Metabolites detected by GC-MS in human iPSC-derived midbrain neuroepithelial stem cells

Neuroepithelial stem cells are neural precursors with midbrain/hindbrain patterning that can give rise to dopaminergic neurons and glia. Here they were derived from induced pluripotent stem cells of people with idiopathic Parkinson's disease and of healthy individuals, and grown in a defined neural medium containing the WNT activator CHIR99021, the Hedgehog agonist purmorphamine and ascorbic acid. Polar and non-polar intracellular extracts were derivatized and profiled by gas chromatography–mass spectrometry. The list pools the compounds named across both groups.

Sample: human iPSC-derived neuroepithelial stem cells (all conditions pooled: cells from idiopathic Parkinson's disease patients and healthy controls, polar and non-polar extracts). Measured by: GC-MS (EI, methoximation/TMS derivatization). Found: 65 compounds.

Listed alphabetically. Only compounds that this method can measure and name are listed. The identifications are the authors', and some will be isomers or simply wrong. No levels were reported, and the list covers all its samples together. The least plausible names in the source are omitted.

• 14-Demethyllanosterol
• 2-Hydroxybutyric acid
• 2-Oxoglutaric acid
• 6-Phosphogluconic acid
• Adenine
• Adenosine
• Aminomalonic acid
• AMP
• Arginine
• Aspartic acid
• Capric acid
• Cholesterol
• Citric acid
• Creatinine
• Cytosine
• Erythritol
• Erythronic acid
• Erythronic acid 4-phosphate
• FA 16:1
• FA 18:1
• Fructose
• Fumaric acid
• GABA
• Gluconic acid
• Glucose
• Glucose 6-phosphate
• Glutamic acid
• Glutamine
• Glycerol
• Glycerol 3-phosphate
• Glycine
• Glycolic acid
• Histidine
• Isoleucine
• Lactic acid
• Lanosterol
• Leucine
• Lysine
• Malic acid
• Maltose
• Methionine
• myo-Inositol
• N-Acetylaspartic acid
• Oxalic acid
• Palmitic acid
• Pantothenic acid
• Phenylalanine
• Phosphate
• Proline
• Putrescine
• Pyroglutamic acid
• Pyruvic acid
• Ribose 5-phosphate
• Ribulose 5-phosphate
• Serine
• Spermidine
• Stearic acid
• Succinic acid
• Taurine
• Threonic acid
• Threonine
• Thymine
• Tryptophan
• Tyrosine
• Valine

The names cover central carbon metabolism: glycolytic and TCA cycle intermediates such as pyruvate, lactate, citrate, 2-oxoglutarate, succinate, fumarate and malate, and pentose phosphate pathway intermediates including 6-phosphogluconate, ribose 5-phosphate and ribulose 5-phosphate. Lanosterol, 14-demethyllanosterol and cholesterol mark the sterol synthesis pathway, alongside common amino acids, polyamines and N-acetylaspartate. The culture medium supplies glucose, amino acids and ascorbate, so some compounds, such as the ascorbate breakdown product threonic acid, may partly come from the medium.